Methionine sulfone

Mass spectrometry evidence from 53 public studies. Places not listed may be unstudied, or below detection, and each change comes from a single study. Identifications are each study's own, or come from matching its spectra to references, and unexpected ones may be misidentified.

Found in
* blood plasma (Homo sapiens)  13 studies
* blood serum (Mus musculus)  7 studies
* blood serum (Homo sapiens)  6 studies
* urine (Homo sapiens)  4 studies
* feces (Homo sapiens)  4 studies
* breast milk (Homo sapiens)  2 studies
* gastrocnemius muscle (Mus musculus)  2 studies
* quadriceps muscle (Mus musculus)  2 studies
* brain (Mus musculus)  2 studies
* leaf (Amaranthus caudatus)  1 study
* seed (Amaranthus caudatus)  1 study
* leaf (Amaranthus cruentus)  1 study
* leaf (Amaranthus hypochondriacus)  1 study
* seed (Amaranthus hypochondriacus)  1 study
* feces (Felis catus)  1 study
* PC-3M cells (Homo sapiens)  1 study
* skin (Homo sapiens)  1 study
* patient-derived xenograft tumor (Homo sapiens with Mus musculus)  1 study
* breast tumor (Homo sapiens)  1 study
* pancreas (Homo sapiens)  1 study
* Panc 10.05 cells (Homo sapiens)  1 study
* seed (Medicago truncatula)  1 study
* lung (Mus musculus)  1 study
* blood plasma (Mus musculus)  1 study
* placenta (Mus musculus)  1 study
* fetal serum (Mus musculus)  1 study
* cecal contents (Mus musculus)  1 study
* heart (Mus musculus)  1 study
* liver (Mus musculus)  1 study
* blood serum (Rattus norvegicus)  1 study
* blood serum (Sus scrofa)  1 study
* heart (Sus scrofa)  1 study

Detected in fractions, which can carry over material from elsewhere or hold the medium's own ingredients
* cultured cells, culture medium (Enterococcus faecalis)  1 study
* HCE-T cells, culture medium (Homo sapiens)  1 study
* cultured cells, culture medium (Morganella morganii)  1 study
* cultured cells, culture medium (Proteus mirabilis)  1 study
* cultured cells, culture medium (Providencia stuartii)  1 study

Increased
* human EDTA blood plasma from adults in HLA-identical sibling stem cell transplant pairs; transplant recipients without GVHD (day 90) vs healthy sibling donors: 1.8-fold (n=30)
* human EDTA blood plasma from adults in HLA-identical sibling stem cell transplant pairs; transplant recipients at acute GVHD onset vs healthy sibling donors: 1.9-fold (n=26)
* leaves of 2-month-old greenhouse-grown Amaranthus caudatus plants; cultivar Emerald Tassels vs Coral Fountain: 2.3-fold (n=3)
* human PC-3M prostate cancer cells; KMT9α siRNA knockdown vs control siRNA (72 h): 4.6-fold (n=6)

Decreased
* mid-brain segment including basal ganglia of C57BL/6 mice; postnatal day 56 vs postnatal day 21, vehicle-treated: quantified only in P21 vehicle (n=6)